== Lipids detected in Candida albicans yeast cells by negative-mode LC-MS ==

Yeast-form cells of the Candida albicans laboratory strain SN250 were grown in rich YPD medium at 37 °C to mid-log phase. They were then exposed for 30 minutes to the membrane-targeting antifungal amphotericin B or to a buffer control. The list pools a wild-type strain, a mutant lacking the peroxisomal import protein Pex8, and a strain overexpressing PEX8 from a strong constitutive promoter. Lipids were extracted with methyl tert-butyl ether and identified by reversed-phase LC-MS/MS in negative ion mode.

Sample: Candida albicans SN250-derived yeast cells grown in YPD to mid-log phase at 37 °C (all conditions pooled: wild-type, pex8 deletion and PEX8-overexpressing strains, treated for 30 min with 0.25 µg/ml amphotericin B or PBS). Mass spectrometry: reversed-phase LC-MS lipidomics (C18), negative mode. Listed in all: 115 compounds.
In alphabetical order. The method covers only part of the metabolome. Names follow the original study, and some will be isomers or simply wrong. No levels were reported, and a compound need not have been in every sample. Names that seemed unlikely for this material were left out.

Cer 18:1;O3/26:0
Cer 18:1;O3/26:0;O
Cer 44:0;O3
Cer 44:0;O4
CL 16:0_16:0_18:1_18:1
CL 16:0_16:1_18:1_18:1
CL 16:0_16:1_18:1_18:2
CL 16:1_16:1_18:1_18:2
CL 16:1_16:1_18:2_18:2
CL 16:1_16:1_18:2_18:3
CL 16:1_18:1_18:1_18:2
CL 16:1_18:1_18:2_18:2
CL 16:1_18:1_18:2_18:3
CL 16:1_18:2_18:2_18:3
CL 18:1_18:1_18:2_18:2
CL 18:1_18:1_18:2_18:3
CL 18:1_18:2_18:2_18:3
CL 18:2_18:2_18:2_18:3
CL 70:9
CL 72:12
HexCer 42:2;O3
HexCer 42:3;O3
LPC 16:0
LPC 16:1
LPC 18:0
LPC 18:1
LPC 18:2
LPC 18:3
LPE 16:0
LPE 16:1
LPE 18:0
LPE 18:1
LPE 18:2
LPE 18:3
LPI 16:0
LPI 16:1
LPI 18:0
LPI 18:1
LPI 18:2
LPS 16:0
LPS 18:1
PA 16:0_16:1
PA 16:0_18:1
PA 16:0_18:2
PA 16:1_18:2
PA 18:0_18:1
PA 18:1_18:1
PA 18:1_18:2
PA 18:2_18:2
PC 16:0_16:0
PC 16:0_16:1
PC 16:0_18:0
PC 16:0_18:1
PC 16:0_18:2
PC 16:1_16:1
PC 16:1_18:1
PC 16:1_18:2
PC 16:1_18:3
PC 18:0_18:1
PC 18:0_18:2
PC 18:0_18:3
PC 18:1_18:1
PC 18:1_18:2
PC 18:2_18:2
PC 18:2_18:3
PC 18:3_18:3
PE 16:0_16:0
PE 16:0_16:1
PE 16:0_18:0
PE 16:0_18:1
PE 16:0_18:3
PE 16:1_16:1
PE 16:1_18:1
PE 16:1_18:2
PE 16:1_18:3
PE 18:0_18:1
PE 18:0_18:3
PE 18:1_18:1
PE 18:1_18:2
PE 18:2_18:2
PE 18:2_18:3
PE 18:3_18:3
PG 16:0_16:0
PG 16:0_16:1
PG 16:0_18:1
PG 16:0_18:2
PG 16:0_18:3
PG 18:0_18:1
PG 18:1_18:1
PG 18:1_18:2
PG 18:1_18:3
PG 18:2_18:3
PI 16:0_16:0
PI 16:0_16:1
PI 16:0_18:2
PI 16:0_18:3
PI 16:1_16:1
PI 16:1_18:3
PI 18:0_18:1
PI 18:0_18:3
PI 18:1_18:1
PI 18:1_18:2
PI 18:2_18:2
PI 18:2_18:3
PI 18:3_18:3
PS 16:0_16:1
PS 16:0_18:1
PS 16:0_18:2
PS 16:0_18:3
PS 16:1_16:1
PS 18:0_18:1
PS 18:1_18:1
PS 18:1_18:2
PS 18:2_18:2
PS 18:2_18:3

Nearly all the glycerophospholipids carry 16- and 18-carbon acyl chains, including 18:3, and they include the mitochondrial lipid cardiolipin with four such chains. The ceramides pair a trihydroxylated, phytosphingosine-type base with a very-long 26-carbon fatty acid, typical of fungal sphingolipids. Ergosterol, the membrane target of amphotericin B, is not expected here because sterols ionize poorly in negative-mode electrospray.